# Time course of small molecules in low-temperature pork sausage stored at 20 °C for 12 days (negative-mode LC-MS)

Preservative-free sausages of minced pork belly with salt, starch and sugar, in natural porcine casing and steamed to 74 °C, were packed in air-permeable polyethylene bags. They were kept at 20 °C and 50% humidity and sampled every two days from day 0 to day 12. At room temperature such lightly cooked sausages spoil quickly, and the study's sequencing found Bacillus velezensis dominating the microbiota from day 4. Whole sausage extracts were profiled by reversed-phase LC-MS/MS in negative ion mode.

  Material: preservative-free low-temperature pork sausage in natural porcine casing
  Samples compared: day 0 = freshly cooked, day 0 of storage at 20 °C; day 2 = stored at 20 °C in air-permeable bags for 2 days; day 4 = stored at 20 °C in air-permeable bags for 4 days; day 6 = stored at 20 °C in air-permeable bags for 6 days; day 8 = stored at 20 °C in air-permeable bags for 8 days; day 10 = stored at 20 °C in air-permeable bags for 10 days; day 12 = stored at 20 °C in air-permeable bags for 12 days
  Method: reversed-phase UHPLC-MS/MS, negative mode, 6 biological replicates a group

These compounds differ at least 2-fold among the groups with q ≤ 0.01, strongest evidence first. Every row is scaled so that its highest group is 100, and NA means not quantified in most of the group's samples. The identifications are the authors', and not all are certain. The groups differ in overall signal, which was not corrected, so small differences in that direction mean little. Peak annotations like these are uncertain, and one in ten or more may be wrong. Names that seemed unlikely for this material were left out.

name,day 0,day 2,day 4,day 6,day 8,day 10,day 12
Tyr-Phe,<1,<1,22,76,74,78,100
Leu-Trp,<1,<1,8,24,57,93,100
Lys-Leu,<1,<1,11,40,43,93,100
6-Phosphogluconic acid,2,2,6,18,67,100,76
Phe-Phe,2,2,7,39,72,73,100
Trp-Phe,3,4,11,25,47,70,100
Lys-Val,8,10,33,75,85,89,100
Leu-Leu,2,3,6,18,27,77,100
gamma-Glu-Leu,7,9,14,26,53,73,100
Val-Trp,5,6,11,39,63,92,100
Val-Val,4,5,6,7,35,35,100
Hydrocinnamic acid,11,12,97,100,76,78,69
Leu-Gln,9,11,14,27,56,73,100
Fructose,10,13,100,98,57,46,38
Leu-Val,7,8,5,20,52,100,100
Tyr-Thr,6,7,7,18,32,83,100
Gly-Pro,16,20,34,59,87,92,100
Proline,14,17,40,57,89,100,89
LPA 18:2,13,12,16,25,78,57,100
Leu-Asn,17,21,19,36,59,70,100
Thr-Asp,14,14,16,23,46,67,100
Xanthine,19,25,28,41,85,98,100
S-Adenosylhomocysteine,75,100,31,26,22,22,24
Threonic acid,14,18,53,98,100,76,87
Glycerol 3-phosphate,23,29,56,92,95,97,100
Val-Ser,19,23,26,40,65,65,100
Caprylic acid,100,96,65,45,23,20,21
Pentadecanoic acid,19,20,44,68,100,85,72
Citric acid,99,100,98,72,26,19,14
GMP,18,23,62,100,48,39,34
Lactic acid,22,25,55,64,63,70,100
LPI 20:4,26,30,36,39,72,52,100
Pyrophosphate,100,86,30,27,31,33,35
5-Aminopentanoic acid,35,42,38,60,87,100,71
AMP,55,71,100,90,43,37,32
Pro-Gln,40,48,37,46,79,83,100
Glutamic acid,90,100,96,84,61,40,48
Carnosine,31,42,100,74,64,39,38
3-Hydroxyanthranilic acid,64,69,100,84,51,47,41
UMP,38,43,66,100,60,39,46
Xanthosine 5'-monophosphate,69,75,95,100,52,39,40
Glycerophosphoinositol,77,100,85,56,33,48,47
9-HODE,73,78,100,67,53,46,39
Phosphoenolpyruvic acid,84,100,88,70,57,57,46
FA 22:2,100,72,55,75,57,54,49

Short dipeptides such as Tyr-Phe, Leu-Trp, Lys-Leu and Leu-Leu are at only about 1–3% of their peak on days 0 and 2 and climb to a peak on day 12, which fits ongoing proteolysis. Citric acid, caprylic acid and pyrophosphate follow the opposite course and are highest in the earliest samples. Fructose rises sharply by day 4 and then declines. The six replicates per time point come from five production batches, so they are not all independent.